# Salix songarica leaves from Shihezi profiled by positive-mode LC–MS

Leaves of Salix songarica were collected at Shihezi in Xinjiang, China, and profiled by untargeted reversed-phase LC–MS in positive ionization mode after methanol extraction. This mode mainly captures amino acids, nucleosides, choline-containing compounds, flavonoids and some lipids.

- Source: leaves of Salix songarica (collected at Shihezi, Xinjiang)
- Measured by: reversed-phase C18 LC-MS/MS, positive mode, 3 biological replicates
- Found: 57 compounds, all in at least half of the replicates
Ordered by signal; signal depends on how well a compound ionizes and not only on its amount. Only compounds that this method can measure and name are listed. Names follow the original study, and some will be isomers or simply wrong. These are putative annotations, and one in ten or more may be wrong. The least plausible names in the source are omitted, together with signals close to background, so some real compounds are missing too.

- Choline
- Epicatechin
- Adenine
- Isoleucine
- Glutamic acid
- Adenosine
- Pipecolic acid
- Pantothenic acid
- Apigenin
- Tryptophan
- 2-Oxoglutaric acid
- Nicotinamide
- Quercetin
- LPC 16:0
- LPC 18:3
- Gentisic acid
- Pyroglutamic acid
- Isorhamnetin
- Ribose
- LPC 18:2
- 5'-Methylthioadenosine
- 9,10,13-TriHODE
- Eriodictyol
- Pyridoxine
- Taxifolin
- Quinic acid
- 12,13-EpOME
- Malic acid
- LPE 18:3
- Ascorbic acid
- Shikimic acid
- Cytidine
- Nicotianamine
- MGDG 18:3_18:3
- Indole-3-carboxaldehyde
- Aspartic acid
- Xanthine
- Histidine
- MG 16:0
- Asp-Phe
- Hydroxyproline
- Indole-3-carboxylic acid
- Asp-Glu
- Gluconic acid
- Chlorogenic acid
- 9-HOTrE
- Abscisic acid
- NAD+
- Ala-Tyr
- DGDG 16:0_18:3
- Serine
- 9,10,11-Trihydroxy-12-octadecenoic acid
- AMP
- Phytosphingosine
- Ala-Lys
- Inosine
- Stigmasterol

Choline, epicatechin and adenine head the list, with isoleucine, glutamic acid and adenosine next. The chloroplast galactolipids MGDG 18:3_18:3 and DGDG 16:0_18:3 are detected, their linolenic acid chains being typical of photosynthetic membranes. Flavonoids such as apigenin, quercetin and isorhamnetin are also present.